## Human fecal metabolites from young male seafarers before a six-month voyage (negative ion mode)

Fresh stool was collected from healthy men aged 18 to 35 at the start of a six-month sea voyage, before shipboard living and a diet short of fresh produce could act. Metabolites were extracted with aqueous methanol and profiled by untargeted reverse-phase liquid chromatography–mass spectrometry in negative ion mode. Fecal metabolites come from the diet, from host secretions such as bile, and from the metabolism of gut bacteria.

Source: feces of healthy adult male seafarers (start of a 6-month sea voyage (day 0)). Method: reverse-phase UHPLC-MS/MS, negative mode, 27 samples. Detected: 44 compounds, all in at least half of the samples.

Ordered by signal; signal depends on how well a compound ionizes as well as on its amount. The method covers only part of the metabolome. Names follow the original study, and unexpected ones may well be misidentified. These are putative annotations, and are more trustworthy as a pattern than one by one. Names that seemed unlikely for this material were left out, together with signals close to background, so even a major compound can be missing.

Inosine; Glycochenodeoxycholic acid; LPC 16:0; Deoxyinosine; Deoxyuridine; Uridine; Phenyllactic acid; 9,10-DiHOME; Glu-Val; Asn-Pro.
Phe-Ile; 5-Hydroxyindoleacetic acid; Pseudouridine; Glu-Ile; Quinic acid; Riboflavin; Citric acid; Xanthosine; LPC 18:0: found in 26 of 27; N-Acetylgalactosamine.
Guanosine; Ala-Leu; Kynurenic acid; Phenylalanine; LPC 18:1: found in 25 of 27; 9-HODE; Tetradecanedioic acid; Glu-Tyr; Enterodiol: found in 26 of 27; Undecanedioic acid.
Protocatechuic acid; LPC 18:2; Tryptophan; Azelaic acid; Xanthurenic acid; Biotin; Phenol sulfate: found in 24 of 27; Caffeic acid; Quercetin; Vanillic acid.
Gly-Lys: found in 26 of 27; Phenylacetylglutamic acid; Ala-Phe: found in 25 of 27; Indoxyl sulfate: found in 22 of 27.

Nucleosides rank near the top (inosine, deoxyinosine, deoxyuridine, uridine), along with the glycine-conjugated bile acid glycochenodeoxycholic acid and phenyllactic acid, a bacterial product of phenylalanine. Plant-derived compounds such as quinic acid, the lignan metabolite enterodiol and quercetin also appear, reflecting diet. Signal intensity in an untargeted survey depends on how well each compound ionizes, so ranks across different compounds are only a rough guide to their amounts.